## Fecal metabolites of normotensive, L-NAME/high-salt hypertensive and Dubosiella-treated hypertensive mice, positive ion mode

Mice were made hypertensive with the nitric oxide synthase inhibitor L-NAME in drinking water, followed by a high-salt diet. From weeks 8 to 13, hypertensive mice received a daily oral gavage of either buffer or the gut bacterium Dubosiella newyorkensis DSM103457. Normotensive mice on a normal diet served as controls, and colonic feces from all three groups were profiled by reverse-phase LC-MS in positive ion mode.

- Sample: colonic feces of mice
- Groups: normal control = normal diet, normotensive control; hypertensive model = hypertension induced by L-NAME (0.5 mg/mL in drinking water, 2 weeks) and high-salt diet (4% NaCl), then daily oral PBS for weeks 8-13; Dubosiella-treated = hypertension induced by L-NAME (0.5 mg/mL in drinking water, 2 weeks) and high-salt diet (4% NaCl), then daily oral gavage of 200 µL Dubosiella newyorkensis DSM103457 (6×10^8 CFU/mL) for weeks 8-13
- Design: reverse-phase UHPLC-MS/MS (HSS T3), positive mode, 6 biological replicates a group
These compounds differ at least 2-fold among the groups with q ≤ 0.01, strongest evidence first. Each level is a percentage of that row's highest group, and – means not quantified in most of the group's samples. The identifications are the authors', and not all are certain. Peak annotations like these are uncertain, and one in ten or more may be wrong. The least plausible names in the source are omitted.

LPC 20:4: normal control = 100, hypertensive model = 21, Dubosiella-treated = 32; Kynurenic acid: normal control = 100, hypertensive model = 34, Dubosiella-treated = 27; Inosine: normal control = 92, hypertensive model = 33, Dubosiella-treated = 100; Cytidine: normal control = 100, hypertensive model = 34, Dubosiella-treated = 58; Thymidine: normal control = 40, hypertensive model = 100, Dubosiella-treated = 43; N1-Acetylspermidine: normal control = 37, hypertensive model = 100, Dubosiella-treated = 40.

Thymidine and N1-acetylspermidine peak in the untreated hypertensive mice. Inosine is lowest there and similar in control and Dubosiella-treated mice. Arachidonoyl lysophosphatidylcholine, kynurenic acid and cytidine are highest in the normotensive controls.